**Polar metabolites identified in mouse plasma by LC-MS/MS (chow and choline-deficient high-fat diet)**

Heart blood plasma was taken from male C57BL/6NTac mice fed either a regular chow diet or a choline-deficient, L-amino acid-defined, high-fat diet with reduced methionine for 12 weeks. That diet rapidly causes fatty liver with inflammation and fibrosis, modelling metabolic dysfunction-associated steatohepatitis without obesity. Amino acids and related polar compounds were profiled by untargeted liquid chromatography with tandem mass spectrometry in positive mode, and this list gives the compounds identified across both diet groups together.

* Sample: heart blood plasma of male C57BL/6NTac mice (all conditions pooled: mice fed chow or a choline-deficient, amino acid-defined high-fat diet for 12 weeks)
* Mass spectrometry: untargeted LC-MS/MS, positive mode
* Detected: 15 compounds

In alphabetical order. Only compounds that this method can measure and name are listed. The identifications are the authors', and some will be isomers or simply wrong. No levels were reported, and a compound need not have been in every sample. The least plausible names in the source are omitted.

* Arginine
* Asparagine
* Aspartic acid
* Citrulline
* Creatinine
* gamma-Glu-Ala
* Glutamic acid
* Glutamine
* Lysine
* Nicotinamide
* Ornithine
* Proline
* Serine
* Threonine
* Valine

Most of the identified compounds are free amino acids, together with the urea-cycle intermediates ornithine and citrulline. Creatinine, nicotinamide and the gamma-glutamyl dipeptide gamma-Glu-Ala were also identified. The list pools both diets, so it indicates what can be detected in mouse plasma and says nothing about diet effects.